## TG 12:0_14:0_14:0

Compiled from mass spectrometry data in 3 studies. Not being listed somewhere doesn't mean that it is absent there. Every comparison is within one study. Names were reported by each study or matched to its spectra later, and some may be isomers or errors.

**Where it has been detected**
whole adult (Drosophila melanogaster) — 1 study
breast milk (Homo sapiens) — 1 study
milk (Mus musculus) — 1 study